== Luteolin ==

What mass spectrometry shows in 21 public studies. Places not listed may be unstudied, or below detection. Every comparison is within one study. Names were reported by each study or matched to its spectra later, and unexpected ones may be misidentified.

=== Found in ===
leaf (Achyrocline satureioides) — 1 study
leaf (Anteremanthus hatschbachii) — 1 study
leaf (Blanchetia heterotricha) — 1 study
leaf (Camellia sinensis) — 1 study
feces (Cervus elaphus) — 1 study
leaf (Chresta exsucca) — 1 study
leaf (Chresta hatschbachii) — 1 study
leaf (Chresta martii) — 1 study
leaf (Chresta plantaginifolia) — 1 study
plant-based burger (Cicer arietinum with Beta vulgaris with Daucus carota with Allium cepa with Allium sativum with Avena sativa with Manihot esculenta) — 1 study
whole plant (Cremastra appendiculata) — 1 study
leaf (Eremanthus capitatus) — 1 study
leaf (Ginkgo biloba) — 1 study
stem (Hemerocallis citrina) — 1 study
leaf (Hemerocallis citrina) — 1 study
flower (Hemerocallis citrina) — 1 study
shoot (Lavandula angustifolia) — 1 study
leaf (Lychnophora salicifolia) — 1 study
leaf (Matricaria chamomilla) — 1 study
leaf (Medicago sativa) — 1 study
leaf sheath (Oryza sativa) — 1 study
seedling shoot (Oryza sativa) — 1 study
leaf (Osmanthus fragrans) — 1 study
leaf (Paralychnophora atkinsiae) — 1 study
leaf (Plantago lanceolata) — 1 study
root (Prunus mume with Prunus persica) — 1 study
root (Prunus mume) — 1 study
flower (Salix songarica) — 1 study
leaf (Salix songarica) — 1 study
shoot (Secale cereale) — 1 study
seed (Sorghum bicolor) — 1 study
leaf (Tanacetum parthenium) — 1 study
leaf (Triticum aestivum) — 1 study
leaf (Vernonanthura phosphorica) — 1 study
pasture forage (microbial community) — 1 study

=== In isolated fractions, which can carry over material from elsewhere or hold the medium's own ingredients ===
root exudates (Zostera marina) — 1 study

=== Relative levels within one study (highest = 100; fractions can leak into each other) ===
Hemerocallis citrina: leaf 100, stem 82, root 56, flower 29

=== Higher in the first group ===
wild vs captive red deer, in feces of Gansu red deer (Cervus elaphus kansuensis): 15× (n=6)
black rice varieties vs brown rice varieties, in mature unmilled grains of Asian rice (Oryza sativa) varieties: quantified only in black rice (n=4)
red rice varieties vs brown rice varieties, in mature unmilled grains of Asian rice (Oryza sativa) varieties: quantified only in red rice (n=4)
black rice varieties vs red rice varieties, in mature unmilled grains of Asian rice (Oryza sativa) varieties: 3.6× (n=24)
saline-alkali pasture vs non-saline pasture, in natural mixed forage grasses from Qinghai alpine pasture: 3.6× (n=6)
glutinous cultivar GJH1 vs non-glutinous cultivar BTx623, in developing grains of Sorghum bicolor 32 days after flowering: 2× (n=3)

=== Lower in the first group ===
OsPep3 (10 µM, 24 h) vs mock, in wild type, in leaf sheaths of 1-month-old Oryza sativa japonica cv. Zhonghua 11 plants: 4.3× (n=5)

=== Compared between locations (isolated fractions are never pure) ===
flower vs leaf, both from Shihezi, in Salix songarica: 14× higher (n=3)
flowers vs leaves, in freeze-dried tissue of field-grown Hemerocallis citrina cv. Datonghuanghua plants: 3.4× lower (n=3, technical repeats)